Benzylisoquinoline alkaloids and their precursors in roots of Macleaya cordata plantlets

Roots of tissue-culture Macleaya cordata plantlets were pooled and extracted. The plantlets had grown for six days on MS medium with unlabelled tyrosine added, as the control for a 13C-tyrosine tracing study. Sanguinarine and chelerythrine, the plant's antimicrobial benzophenanthridine alkaloids, are made from tyrosine via reticuline, scoulerine and protopine-type intermediates. A targeted LC-MS panel confirmed with standards was used.

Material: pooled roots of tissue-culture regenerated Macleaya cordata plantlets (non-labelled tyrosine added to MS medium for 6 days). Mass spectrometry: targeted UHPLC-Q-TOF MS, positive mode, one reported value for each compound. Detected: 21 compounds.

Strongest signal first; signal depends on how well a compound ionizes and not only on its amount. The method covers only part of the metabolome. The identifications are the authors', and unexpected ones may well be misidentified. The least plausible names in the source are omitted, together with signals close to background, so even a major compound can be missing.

• Sanguinarine
• Protopine
• Allocryptopine
• Chelerythrine
• Dihydrosanguinarine
• N-Methylscoulerine
• Dihydrochelerythrine
• cis-N-Methylcanadine
• N-Methylstylopine
• Reticuline
• Tyrosine
• Tyramine
• N-Methylcoclaurine
• Tetrahydrocolumbamine
• Scoulerine
• Coclaurine
• Cheilanthifoline
• Norcoclaurine
• N-Methylcheilanthifoline
• Stylopine
• Canadine

In roots the benzophenanthridines sanguinarine and chelerythrine are as prominent as protopine and allocryptopine. Their reduced forms, dihydrosanguinarine and dihydrochelerythrine, are also clearly detected.